Title: Cardiac acylcarnitines in 10-month-old wild-type mice on a high-fat diet versus chow

Wild-type mice were kept on either standard chow or a high-fat diet until 10 months of age. Heart ventricles were collected after a brief fast and analysed with a targeted LC-MS/MS panel of carnitine and its acyl esters. These esters shuttle fatty acids into mitochondria for beta-oxidation.

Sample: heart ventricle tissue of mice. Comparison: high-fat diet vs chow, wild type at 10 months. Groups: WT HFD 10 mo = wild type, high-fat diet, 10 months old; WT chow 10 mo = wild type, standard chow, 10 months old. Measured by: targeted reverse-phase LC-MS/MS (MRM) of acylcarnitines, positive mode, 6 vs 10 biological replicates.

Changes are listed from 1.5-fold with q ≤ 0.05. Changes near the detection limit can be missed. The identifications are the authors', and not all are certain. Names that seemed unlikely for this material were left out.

Of 29 compounds compared, 15 were higher and 2 lower in “WT HFD 10 mo” than in “WT chow 10 mo”.

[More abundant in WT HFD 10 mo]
Compound	Factor	Replicates agreeing
CAR 8:1	27×	6/6
CAR 18:2	7.1×	6/6
CAR 14:2	4.9×	6/6
CAR 18:2;OH	4.3×	6/6
CAR 18:1	4.3×	6/6
CAR 12:0	3.7×	6/6
CAR 16:1	3.4×	6/6
Adipoylcarnitine	3.3×	6/6
CAR 8:0;DC	2.9×	6/6
CAR 14:0	2.9×	6/6
CAR 20:2	2.8×	6/6
CAR 14:1	2.7×	6/6
CAR 16:0	2.6×	6/6
Hydroxyoctadecenoylcarnitine	2.6×	6/6
CAR 12:1	2.2×	6/6

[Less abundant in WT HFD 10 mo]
Name	Factor	Replicates agreeing
CAR 3:0	2.1×	6/6
Carnitine	1.5×	6/6

Medium- and long-chain acylcarnitines rise broadly on the high-fat diet, led by octenoyl (C8:1) and linoleoyl (C18:2) species. Dicarboxylic species such as adipoyl- and suberylcarnitine also increase. In contrast, free carnitine and propionylcarnitine (C3) are lower.